## Known metabolites in the choanosome of the deep-sea sponge Geodia barretti from below versus above 1000 m in the Davis Strait

Specimens of the demosponge Geodia barretti were trawled along the slope of the Davis Strait between Canada and Greenland. Tissue from the sponge interior (choanosome) was freeze-dried, extracted in aqueous methanol and profiled by liquid chromatography–mass spectrometry, with signals extracted for a set of known sponge compounds. Samples from below about 1000 m lie in colder, more oxygen-rich Labrador Sea Water, while shallower ones lie in the warmer, saltier Irminger Current water. Barettin and its relatives are brominated diketopiperazines built from tryptophan and arginine, known from this sponge for antifouling and anti-inflammatory activity.

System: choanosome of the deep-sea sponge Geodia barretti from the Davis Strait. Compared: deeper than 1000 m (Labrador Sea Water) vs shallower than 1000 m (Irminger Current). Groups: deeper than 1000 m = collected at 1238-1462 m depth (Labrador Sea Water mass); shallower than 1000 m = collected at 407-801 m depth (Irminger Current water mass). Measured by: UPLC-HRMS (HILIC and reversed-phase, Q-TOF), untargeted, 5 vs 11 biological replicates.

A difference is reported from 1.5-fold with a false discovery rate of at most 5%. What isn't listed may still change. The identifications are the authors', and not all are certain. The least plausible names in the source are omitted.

Of 25 compounds tested, 1 was higher and 12 lower in “deeper than 1000 m” than in “shallower than 1000 m”.

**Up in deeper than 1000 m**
Phosphocholine: 15-fold, 5/5 agree.

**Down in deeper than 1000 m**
Geobarrettin B: 130-fold, 4/4 agree; Cyclo(Pro-Arg): 70-fold, 5/5 agree; 8,9-Dihydro-8-hydroxybarettin: 26-fold, 5/5 agree; 8,9-Dihydrobarettin: 13-fold, 5/5 agree; Barettin: 12-fold, 5/5 agree; Carnitine: 8-fold, 5/5 agree; Geobarrettin A: 4.6-fold, 3/3 agree; Creatine: 3.7-fold, 3/3 agree; Uranidine: 2.9-fold, 5/5 agree; Arsenobetaine: 2.4-fold, 5/5 agree; Choline sulfate: 1.7-fold, 5/5 agree; 6-Bromoconicamin: 1.6-fold, 5/5 agree.

Five of the twelve decreases are in barettin and its brominated relatives from this sponge (barettin, 8,9-dihydrobarettin, its hydroxylated form and the geobarrettins), and the related cyclic dipeptide cyclo(Pro-Arg) falls as well. Carnitine and creatine are also lower in the deep specimens, while phosphocholine is higher. Depth here goes together with collection site and, in part, year, so water mass is only one of the factors that separate the two groups.